**Metabolites of caecum content from control female Sprague-Dawley rats (rows 1–330 of 660)**

Caecal contents were collected at sacrifice from female Sprague-Dawley rats that drank plain tap water for 90 days. They served as the untreated controls in a subchronic toxicity study of a low-dose mixture of six food-borne pesticides, and were profiled by untargeted liquid chromatography-tandem mass spectrometry. The caecum is the main site of bacterial fermentation in the rat, so its contents mix diet residues, host secretions such as bile acids, and microbial products.

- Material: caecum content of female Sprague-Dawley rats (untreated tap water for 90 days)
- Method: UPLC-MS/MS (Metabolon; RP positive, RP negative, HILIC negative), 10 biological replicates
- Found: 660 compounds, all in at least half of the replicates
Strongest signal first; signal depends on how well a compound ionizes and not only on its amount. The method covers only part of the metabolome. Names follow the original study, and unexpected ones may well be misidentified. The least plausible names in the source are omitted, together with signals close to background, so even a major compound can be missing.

Linoleic acid; Stearic acid; Butyric acid; FA 18:3; Lithocholic acid; Glucose; Glutamic acid; Hyodeoxycholic acid; FA 20:1; Palmitoleic acid; Deoxycholic acid.
Myristic acid; Caproic acid; Nicotinic acid; Hydrocinnamic acid; Choline; Hypoxanthine; Pentadecanoic acid; Proline; 10-Hydroxystearic acid; Isoleucine; Valeric acid.
Erythronic acid; Succinic acid; Malic acid; 6-Oxolithocholic acid; Arachidonic acid; Heptadecanoic acid; beta-Muricholic acid; 12-Ketolithocholic acid; Leucine; Alanine; Phenylalanine.
Lysine; Ursodeoxycholic acid; Arachidic acid; Glyceric acid; MG 16:0; Citrulline; FA 20:2; Enterolactone; FA 22:1; Creatine; Maltose.
Pipecolic acid; Threonic acid; 5-Aminopentanoic acid; Isovaleric acid; Dehydrolithocholic acid; Docosahexaenoic acid; 2,8-Quinolinediol; Lactobacillic acid; Isohyodeoxycholic acid; 2-Hydroxypalmitic acid; Valine.
Methionine; MG 18:2; FA 22:4; Threonine; 4-Pyridoxic acid; 3-Hydroxybutyric acid; FA 20:3; 12alpha-Hydroxy-3-oxo-5beta-cholanoic acid; FA 22:3; 2-Hydroxyglutaric acid; EPA.
Uracil; FA 17:1; Phosphate; Xanthine; Deoxycarnitine; Pi-Methylimidazoleacetic acid; Tyrosine; Arginine; Lactic acid; Octadecanedioic acid; Urocanic acid.
Guanine; Aspartic acid; Chenodeoxycholic acid; 2-Hydroxyeicosanoic acid; N-Acetylglucosamine or N-Acetylgalactosamine; PE 16:0_18:1; Glutaric acid; 2-Hydroxynervonic acid; Tryptamine; Nervonic acid; Serine.
Methionine sulfoxide; 5-Aminovaleric acid betaine; Nicotinic acid riboside; FA 22:2; PE 16:0_18:2; LPG 16:0; Murideoxycholic acid; Pantothenic acid; N,N-Dimethylvaline; Chenodeoxycholic acid sulfate; alpha-Muricholic acid.
Heptanoic acid; Arabonic acid or Xylonic acid; 2-Aminobutyric acid; Equol; 2-Hydroxybehenic acid; LPE 16:0; FA 22:5; Ursodeoxycholic acid sulfate; Linoleoyl ethanolamide; Dodecanedioic acid; Cerebronic acid.
3-Hydroxyoleic acid; Creatinine; Azelaic acid; Stigmastadienone; Uridine; Norvaline; Cer 18:0;O3/16:0; Cer 18:0;O2/16:0; PC 16:0_18:2; Methylsuccinic acid; alpha-Tocopherol.
2-Hydroxystearic acid; Inosine; Xylose; Sebacic acid; Tryptophan; Maltotriose; Glycerophosphoethanolamine; LPG 18:1; Cer t18:0/18:0; Ursocholic acid; Protoporphyrin IX.
12,13-DiHOME; 3-(3-Hydroxyphenyl)propanoic acid; Arabinose; Nonadecanoic acid; Lithocholic acid sulfate; N-Acetylglutamic acid; Glycine; Fructoselysine; N-Acetylputrescine; Formiminoglutamic acid; Carnitine.
PC 18:0_18:2; Cholesterol; N-Acetylaspartic acid; Taurine; N-Methylalanine; Ornithine; beta-Alanine; Glutamine; Malonic acid; Betaine; 16-Hydroxyhexadecanoic acid.
LPE 18:0; FA 16:2; ADMA or SDMA; 2-Aminophenol; Gluconic acid; 3-Hydroxystearic acid; trans-4-Hydroxyproline; 3-Hydroxy-3-methylglutaric acid; Octadecenedioic acid; Cholest-4-en-3-one; Cholic acid.
7-Ketodeoxycholic acid; PC 16:0_18:1; Ribose; Thymidine; Mannonic acid; Glucuronic acid; LPG 18:0; N1,N8-Diacetylspermidine; beta-Sitosterol; FA 14:1; Cytosine.
N-Acetylmuramic acid; Carboxyethyl-GABA; Pyroglutamic acid; Imidazolepropionic acid; Putrescine; Cer 18:1;O2/16:0; 2,4-Dihydroxybutanoic acid; 9,10-DiHOME; PE 18:0_18:2; Oxindole; Pseudouridine.
Guanosine; N,N-Dimethylalanine; Daidzein; PC 18:1_18:2; Ferulic acid; Sulfate; Hyocholic acid; 4-Guanidinobutanoic acid; MG 15:0; N1-Acetylspermidine or N8-Acetylspermidine; N-Acetylthreonine.
Carotene diol; Thymine; Ribonic acid; Sedoheptulose; Phenethylamine; GABA; Sedoheptulose 7-phosphate; PC 16:0_16:0; Glycerol; Fumaric acid; Undecanedioic acid.
gamma-Tocopherol or beta-Tocopherol; LPE 18:1; alpha-Tocotrienol; Caprylic acid; Orotic acid; Benzoic acid; Sphinganine; Phenylacetic acid; LPE P-16:0; 7-Methylguanine; Deoxyuridine.
LPC 16:0; Dimethylglycine; Citric acid; PC 14:0_16:0; gamma-Tocotrienol; PC 18:2_18:2; Suberic acid; Adenine; Maltotetraose; Pyridoxamine; Oxindole-3-acetic acid.
Urobilin; Sphingosine; N2-Acetylornithine; Cytidine; 3beta-Hydroxy-5-cholenoic acid; Indole-3-propionic acid; Ribulonic acid or Xylulonic acid or Lyxonic acid; Deoxyinosine; PC 18:0_20:4; N6,N6,N6-Trimethyllysine; LPE P-18:0.
Fructose; Dihydrouridine; 3-Hydroxybenzoic acid; Galactonic acid; 5-Hydroxyhexanoic acid; 2-Methylcitric acid or Homocitric acid; PE 18:1_18:1; 3,4-Dihydroxybutyric acid; SM 34:1;O2; Cer 18:0;O2/18:0; N,N,N-Trimethyl-alanylproline betaine.
N-Methylproline; Histidine; LPC 18:0; 2-Isopropylmalic acid; MG 14:0; Phytosphingosine; Thiamine; PE 16:0_16:0; Hexadecanedioic acid; 3-Methylhistidine; Dihydroferulic acid.
Mannose; LPS 16:0; PE 18:0_18:1; Sarcosine; PC 16:0_16:1; N-Carbamoylputrescine; Indole-3-carboxylic acid; PE 18:1_18:2; N-Acetylhistidine; 3-Hydroxyisovaleric acid; Oxalic acid.
PE P-16:0/18:2; 4-(Methylamino)butanoic acid; LPE 18:2; 3beta-Hydroxy-7-oxo-5-cholestenoic acid; N,N-Dimethyl-5-aminovaleric acid; 2-Oxoglutaric acid; Pyridoxal; Asparagine; N-Acetyl-3-methylhistidine; Campesterol; Anserine.
Glycerophosphoglycerol; Taurolithocholic acid 3-sulfate; AMP; Val-Leu; PG 16:0_18:1; 1-Methyl-4-imidazoleacetic acid; Salicylic acid; Kynurenic acid; CAR 2:0; 1-Methyladenine; Spermidine.
MG 18:3; N-Acetylglutamine; Gly-Val; LPC 18:2; PC 18:2_20:4; Indole-3-carboxaldehyde; LPC 18:1; LPS 18:0; 3-Hydroxymyristic acid; 3-Oxocholic acid; 2-Hydroxybutyric acid or 2-Hydroxyisobutyric acid.
LPG 18:2; 3-Methylglutaric acid or 2-Methylglutaric acid; N-Acetylmethionine; Glutamic acid 5-methyl ester; S-Sulfocysteine; Glycerophosphocholine; Ketoleucine; N-Acetylcadaverine; N-Acetylarginine; Raffinose; Genistein.
Cadaverine; Ethylmalonic acid; Fucose; PC 16:0_22:6; Adenosine; Oleoyl ethanolamide; MG 16:1; 5'-Methylthioadenosine; 2-Hydroxy-3-methylbutyric acid; 3-Ureidopropionic acid; Ribulose or Xylulose.

Long-chain fatty acids such as linoleic and stearic acid lead the list, along with the fermentation product butyrate and other short-chain acids, including caproic and valeric acid. Bile acids that gut bacteria have modified, such as lithocholic, hyodeoxycholic and deoxycholic acid, rank well above the primary bile acids. Lactobacillic acid, a cyclopropane fatty acid of bacterial membranes, is also present, as is enterolactone, which gut bacteria make from plant lignans in the chow.